Metabolites detected in developing rice grains (indica cv. Qingfengai) at 7 days after flowering, negative-ion LC-MS

Developing grains of the indica rice cultivar Qingfengai were collected from field-grown plants seven days after flowering. The material was frozen in liquid nitrogen, freeze-dried and powdered. An 80% methanol extract was analysed by reverse-phase UHPLC with Q-TOF mass spectrometry in negative ion mode, and compounds were annotated from accurate mass, MS/MS spectra and retention time.

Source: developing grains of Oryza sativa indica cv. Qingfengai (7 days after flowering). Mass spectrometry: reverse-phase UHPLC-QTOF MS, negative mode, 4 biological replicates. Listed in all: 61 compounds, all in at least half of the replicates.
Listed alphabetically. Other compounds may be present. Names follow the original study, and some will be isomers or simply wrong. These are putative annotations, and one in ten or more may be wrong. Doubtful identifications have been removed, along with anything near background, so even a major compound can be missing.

- 1-O-Feruloylglucose
- 1-O-Sinapoyl-beta-D-glucose
- 13-HODE or 9-HODE
- 3'-AMP
- 3-O-Feruloylquinic acid
- 4-Hydroxycinnamic acid
- 9-HOTrE
- 9-HOTrE (tentative)
- Apigenin 6,8-di-C-arabinoside
- Apigenin C-pentoside
- Apigenin C-pentosyl-O-feruloylhexoside
- Aspartic acid
- Azelaic acid
- Chrysoeriol 6-C-arabinoside-8-C-arabinoside
- Chrysoeriol C-glucoside
- Citric acid
- Ferulic acid
- Gentisic acid
- Gluconic acid
- Glucose 6-phosphate
- Glutamine
- Glycerol 2-phosphate
- Indole-3-carboxaldehyde
- Isocitric acid
- Isoorientin 2''-O-glucoside
- Isoorientin C-hexoside C-hexoside
- Isoscoparin 2''-(6-(E)-feruloylglucoside)
- Isoscoparin 2''-O-glucoside
- Isovitexin
- Kynurenic acid
- Linolenic acid
- LPA 16:0
- LPE 16:0
- LPE 18:2
- Luteolin 6-C-(2''-O-glucosyl)arabinoside
- Luteolin 7-glucoside
- Malic acid
- N-Acetylglutamic acid
- Oleic acid
- Palmitic acid
- Phenylalanine
- Protocatechuic acid O-hexoside
- Quinic acid
- Salicylic acid 2-O-glucoside
- Schaftoside
- Sinapic acid
- Succinic acid
- Sucrose
- Swertisin
- Tricin 4'-O-(erythro-beta-guaiacylglyceryl) ether
- Tricin 4'-O-(erythro-beta-guaiacylglyceryl) ether 7''-O-glucoside
- Tricin 4'-O-(erythro-beta-guaiacylglyceryl) ether 7-O-glucoside
- Tricin 4'-O-(erythro-beta-guaiacylglyceryl) ether 9''-O-glucoside
- Tricin 4'-O-(threo-beta-guaiacylglyceryl) ether
- Tricin 4'-O-(threo-beta-guaiacylglyceryl) ether 7-O-glucoside
- Tricin 7-neohesperidoside
- Tricin 7-O-(6''-sinapoyl)glucoside
- Tricin O-glucoside O-guaiacylglyceryl ether
- Tyrosine
- Uridine
- Xylose

Besides organic acids, amino acids and sugars, the list is rich in flavonoids characteristic of grasses. These include tricin glycosides and tricin 4'-O-guaiacylglyceryl ethers, and mono- and di-C-glycosides of apigenin, luteolin and chrysoeriol such as schaftoside and swertisin.